Metabolite changes in human HSC-3 oral cancer cells after 14 h of glucose deprivation

Human HSC-3 oral squamous carcinoma cells were switched to glucose-free DMEM for 14 hours and compared with cells kept in high-glucose DMEM. Whole-cell metabolites were measured by untargeted GC-MS. Glucose withdrawal starves glycolysis and the pentose phosphate pathway, so cells must lean on other fuels such as glutamine.

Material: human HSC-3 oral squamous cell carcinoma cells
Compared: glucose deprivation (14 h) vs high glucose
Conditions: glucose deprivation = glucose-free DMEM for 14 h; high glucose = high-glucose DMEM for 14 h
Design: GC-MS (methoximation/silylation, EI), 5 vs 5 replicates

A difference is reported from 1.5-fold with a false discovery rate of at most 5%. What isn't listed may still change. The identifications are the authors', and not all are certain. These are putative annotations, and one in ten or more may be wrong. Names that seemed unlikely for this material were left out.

Of 82 compounds compared, 11 were higher and 20 lower in “glucose deprivation” than in “high glucose”.

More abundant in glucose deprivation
Guanine: 4.8×, 5/5 agree, q=3e-05; Aspartic acid: 3.3×, 5/5 agree, q=3e-06; 3-Hydroxy-3-methylglutaric acid: 3.1×, 5/5 agree, q=2e-05; Hypoxanthine: 2.3×, 5/5 agree, q=7e-06; Pyruvic acid: 2.3×, 5/5 agree, q=0.002; Cysteine: 1.9×, 5/5 agree, q=2e-05; Citric acid: 1.8×, 5/5 agree, q=0.0002; Citrulline: 1.8×, 5/5 agree, q=0.0008; Ornithine: 1.7×, 5/5 agree, q=0.02; GABA: 1.6×, 5/5 agree, q=5e-05; Lysine: 1.5×, 5/5 agree, q=3e-05.

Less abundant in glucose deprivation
AMP: 31×, 5/5 agree, q=4e-06; IMP: 31×, 5/5 agree, q=7e-06; Glucose 1-phosphate: 10×, 5/5 agree, q=7e-06; Glucose: 7.6×, 5/5 agree, q=0.0009; Taurine: 6.8×, 5/5 agree, q=0.009; Mannose: 3.4×, 5/5 agree, q=0.04; Glutamine: 3.3×, 5/5 agree, q=0.0005; Putrescine: 3.3×, 5/5 agree, q=0.0003; Fructose 6-phosphate: 2.7×, 5/5 agree, q=0.0007; Glycerol 3-phosphate: 2.7×, 5/5 agree, q=2e-05; Lactic acid: 2.7×, 5/5 agree, q=9e-05; Spermidine: 2.4×, 5/5 agree, q=0.02; Nicotinamide: 2.3×, 5/5 agree, q=3e-05; Ribose 5-phosphate: 2.2×, 5/5 agree, q=9e-05; 2-Hydroxyglutaric acid: 2.2×, 5/5 agree, q=2e-05; Cystathionine: 1.9×, 5/5 agree, q=0.001; Cys-Gly: 1.8×, 5/5 agree, q=0.01; Alanine: 1.8×, 5/5 agree, q=0.0005; beta-Alanine: 1.7×, 5/5 agree, q=0.0002; Serine: 1.6×, 5/5 agree, q=0.0002.

Glucose, glucose 1-phosphate, fructose 6-phosphate, ribose 5-phosphate and lactic acid are all lower, as expected when sugar supply stops. AMP and IMP drop about 31-fold, while the purine bases hypoxanthine and guanine rise, consistent with loss of nucleotide pools. Glutamine is lower and aspartic acid and citric acid are higher in the starved cells.